== Root metabolites of LHY-silenced hybrid aspen under prolonged NaCl versus water ==

This RNAi line of hybrid aspen (Populus tremula × P. tremuloides) has reduced expression of LHY1 and LHY2, MYB-type transcription factors that act as morning components of the circadian clock. Potted plants were brought step by step to 150 mM NaCl and held there, or were given water. Roots were harvested at the end of the treatment and profiled by gas chromatography–mass spectrometry.

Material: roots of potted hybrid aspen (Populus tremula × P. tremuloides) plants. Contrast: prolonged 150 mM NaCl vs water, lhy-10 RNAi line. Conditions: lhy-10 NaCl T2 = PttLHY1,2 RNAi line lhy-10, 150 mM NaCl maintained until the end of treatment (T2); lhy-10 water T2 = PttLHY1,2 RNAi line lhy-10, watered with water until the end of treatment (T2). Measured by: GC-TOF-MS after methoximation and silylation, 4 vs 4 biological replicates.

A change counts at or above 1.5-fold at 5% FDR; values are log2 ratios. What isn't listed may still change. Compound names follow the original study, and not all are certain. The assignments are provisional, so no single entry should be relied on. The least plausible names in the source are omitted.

Of 57 compounds tested, 13 were higher and 6 lower in “lhy-10 NaCl T2” than in “lhy-10 water T2”.

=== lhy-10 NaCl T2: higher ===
Asparagine: +2.5; Glutamine: +2.4; Citrulline: +2.1; Histidine: +2.1; Tryptophan: +2.0; Galactinol: +1.9; Aspartic acid: +1.9; Salicortin: +1.8; GABA: +1.7; Threonine: +1.6; Pyroglutamic acid: +1.6; myo-Inositol: +1.4; Isoleucine: +1.2.

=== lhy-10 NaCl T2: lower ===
Glucose: -2.4; Fructose: -1.8; Threonic acid: -1.7; Xylose: -1.6; Malic acid: -1.4; Ribose: -0.8.

A broad group of amino acids is higher under salt, among them asparagine, glutamine, citrulline, aspartic acid, threonine and GABA. Glucose, fructose, xylose, ribose and malic acid are lower. Galactinol and myo-inositol, both associated with osmotic adjustment, also rise.